== PC O-18:1_18:1 ==

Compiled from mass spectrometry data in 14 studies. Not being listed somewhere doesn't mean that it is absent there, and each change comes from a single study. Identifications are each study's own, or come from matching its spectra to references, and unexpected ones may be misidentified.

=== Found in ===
blood serum (Bos taurus)	1 study
HCT116 cells (Homo sapiens)	1 study
colorectal tumor (Homo sapiens)	1 study
breast cancer xenograft (Homo sapiens with Mus musculus)	1 study
breast cancer xenograft (Homo sapiens with Mus musculus with Gallus gallus)	1 study
LIM1215 cells (Homo sapiens)	1 study
diabetic foot ulcer (Homo sapiens with Staphylococcus aureus)	1 study
platelets (Homo sapiens)	1 study
OVCAR-8 cells (Homo sapiens)	1 study
cancer-associated adipocytes (Mus musculus)	1 study
heart (Mus musculus)	1 study
spleen B cells (Mus musculus)	1 study
renal proximal tubule cells (Mus musculus)	1 study
brain (Mus musculus)	1 study
kidney (Mus musculus)	1 study

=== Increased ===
kidneys of male C57BL/6J mice; ischemia-reperfusion injury (45 days) vs uninjured, aged mice: 1.8× (n=3)
kidneys of male C57BL/6J mice; aged (12 months) vs young (8 weeks), both after ischemia-reperfusion injury: 1.7× (n=3)
kidneys of 8-month-old female C57BL/6J mice; high-fat diet vs normal control chow: 2.3× (n=3)

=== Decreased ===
human primary triple-negative breast cancer patient-derived xenograft tumour tissue; chick CAM engraftment vs ex vivo slice culture, day 9: 2.8× (n=3)